**Metabolites detected in vegetatively growing wild-type fission yeast (Schizosaccharomyces pombe) by positive-mode HILIC LC-MS**

Polar metabolites were extracted from cold-methanol-quenched wild-type fission yeast cells in vegetative growth and measured by hydrophilic-interaction LC-MS in positive ion mode. These cells served as the control in a study of Cwh43, a conserved membrane protein linked to ceramide attachment to GPI-anchored proteins whose loss disturbs glucose and nitrogen use and storage lipid metabolism.

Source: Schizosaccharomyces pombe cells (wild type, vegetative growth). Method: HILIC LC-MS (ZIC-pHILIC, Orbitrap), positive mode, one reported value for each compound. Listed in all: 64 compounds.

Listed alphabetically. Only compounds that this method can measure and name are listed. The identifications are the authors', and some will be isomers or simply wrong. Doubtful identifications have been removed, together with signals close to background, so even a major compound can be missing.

- 1-Methyladenosine
- 1-Methylguanosine
- 2-Aminoadipic acid
- Acetyl-CoA
- Adenine
- Adenosine
- ADP
- AMP
- Arginine
- Argininosuccinic acid
- ATP
- Biotin
- CDP-choline
- Citrulline
- Coenzyme A
- Cytidine
- Desferrichrome
- Dimethylguanosine
- Dimethylhistidine
- Dimethyllysine
- Ergothioneine
- FAD
- Ferrichrome
- GDP-glucose
- Glucosamine
- Glutamic acid methyl ester
- Glutamine
- Glutathione disulfide
- Glycerophosphocholine
- Hercynine
- Histidine
- Histidinol
- HMG-CoA
- IMP
- Inosine
- Methionine
- Methylhistidine
- Methyllysine
- N-Acetylarginine
- N-Acetylleucine or N-Acetylisoleucine
- N-Acetylornithine
- N2-Acetyllysine
- NAD+
- NADH
- NADP+
- NADPH
- Nicotinamide
- Ophthalmic acid
- Pantothenic acid
- Phenylalanine
- Proline
- Riboflavin
- S-(Hercyn-2-yl)cysteine S-oxide
- S-Adenosylcysteine
- S-Adenosylhomocysteine
- S-Adenosylmethionine
- SAICAR
- Stachydrine
- Thiamine
- Threonine
- Trimethyllysine
- Tryptophan
- Tyrosine
- Valine

Positive mode favours basic and nitrogen-containing compounds, and these detections include amino acids, nucleosides, coenzymes (NAD+, NADPH, FAD, coenzyme A, acetyl-CoA, HMG-CoA) and methylation metabolites (S-adenosylmethionine, S-adenosylhomocysteine). Fission yeast–characteristic compounds are present: ergothioneine with its precursors hercynine and S-(hercyn-2-yl)cysteine S-oxide, and the siderophore ferrichrome with its iron-free form. The list records detection only and is not ordered by amount.